Title: PE 36:5

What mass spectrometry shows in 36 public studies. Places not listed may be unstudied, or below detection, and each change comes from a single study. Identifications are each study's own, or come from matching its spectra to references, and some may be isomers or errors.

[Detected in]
* root (Arabidopsis thaliana) | 2 studies
* intestinal contents (Larimichthys crocea) | 2 studies
* liver (Mus musculus) | 2 studies
* whole body (Anopheles coluzzii with Plasmodium falciparum) | 1 study
* liver (Aquarana catesbeiana) | 1 study
* shoot (Arabidopsis thaliana) | 1 study
* seedling (Arabidopsis thaliana) | 1 study
* wing (Bombyx mori) | 1 study
* young adult (Caenorhabditis elegans) | 1 study
* adult (Caenorhabditis elegans) | 1 study
* copepodite (Calanus helgolandicus with Calanus finmarchicus) | 1 study
* seed (Chenopodium album) | 1 study
* seed (Chenopodium formosanum) | 1 study
* seed (Chenopodium quinoa) | 1 study
* blood plasma (Gadus morhua) | 1 study
* blood serum (Homo sapiens) | 1 study
* Huh7 cells (Homo sapiens) | 1 study
* heart left ventricle (Homo sapiens) | 1 study
* neuroblastoma PDX-derived organoid cells (Homo sapiens) | 1 study
* blood plasma (Homo sapiens) | 1 study
* breast milk (Homo sapiens) | 1 study
* esophageal squamous cell carcinoma cells (Homo sapiens) | 1 study
* gastrocnemius muscle (Mus musculus) | 1 study
* hepatocytes (Mus musculus) | 1 study
* heart (Mus musculus) | 1 study
* inner ear (Mus musculus) | 1 study
* brown adipose tissue (Mus musculus) | 1 study
* cerebral cortex (Mus musculus) | 1 study
* alveolar macrophages (Mus musculus) | 1 study
* ovary (Mytilus edulis) | 1 study
* testis (Mytilus edulis) | 1 study
* intestine (Seriola dumerili) | 1 study
* liver (Silurus meridionalis) | 1 study
* leaf (Solanum lycopersicum) | 1 study
* oocytes (Sus scrofa) | 1 study
* ocean water column (microbial community) | 1 study

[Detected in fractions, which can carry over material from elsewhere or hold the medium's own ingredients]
* liver, microsomes (Gadus morhua) | 1 study
* hepatocytes, lipid droplets (Mus musculus) | 1 study

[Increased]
* tunicamycin (100 ng/ml) vs DMSO, wild type [roots of 14-day-old Arabidopsis thaliana seedlings grown in vitro]: 1.6x (n=6)
* tunicamycin (100 ng/ml) vs DMSO, ire1a ire1b double mutant [roots of 14-day-old Arabidopsis thaliana seedlings grown in vitro]: 1.8x (n=6)
* tunicamycin (100 ng/ml) vs DMSO, IRE1A-complemented double mutant [roots of 14-day-old Arabidopsis thaliana seedlings grown in vitro]: 1.6x (n=6)
* tunicamycin (100 ng/ml) vs DMSO, ire1a ire1b double mutant [shoots of 14-day-old Arabidopsis thaliana seedlings grown in vitro]: 1.9x (n=6)

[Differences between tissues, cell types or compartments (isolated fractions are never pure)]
* ovary vs testis [Mytilus edulis]: 6.1x lower (n=43)